# Metabolites identified in Aspergillus fumigatus A1160 mycelia grown in YAG medium with or without itraconazole

Mycelia of the Aspergillus fumigatus reference strain A1160 were grown in liquid yeast extract–glucose (YAG) medium, then incubated for a further hour with or without the antifungal itraconazole before being freeze-dried and extracted for untargeted LC-MS. Itraconazole is a triazole that blocks lanosterol 14α-demethylase (Cyp51), the enzyme needed to make the membrane sterol ergosterol. The study focused on polyamines such as spermidine, which are small polycations usually thought to help fungal cells cope with oxidative stress. The study found this depends on concentration: moderately raised polyamine levels quenched itraconazole-induced reactive oxygen species and increased drug tolerance, whereas very high levels promoted reactive oxygen species and increased sensitivity.

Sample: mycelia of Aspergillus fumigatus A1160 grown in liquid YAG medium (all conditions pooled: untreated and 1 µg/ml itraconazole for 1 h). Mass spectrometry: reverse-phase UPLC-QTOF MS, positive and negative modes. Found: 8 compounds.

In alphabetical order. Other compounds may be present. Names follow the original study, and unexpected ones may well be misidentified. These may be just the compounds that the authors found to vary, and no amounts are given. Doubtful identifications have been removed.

Arginine
Glutamic acid
Histidine
Proline
Spermidine
Tryptophan
Tyrosine
Valine

Besides spermidine, the named compounds are all proteinogenic amino acids. Arginine and proline belong to the arginine–proline pathway, which supplies ornithine and then putrescine, the precursor of spermidine. Only names were reported, pooled across untreated and itraconazole-exposed mycelia, so nothing here indicates which compounds are most abundant or how drug exposure affects them.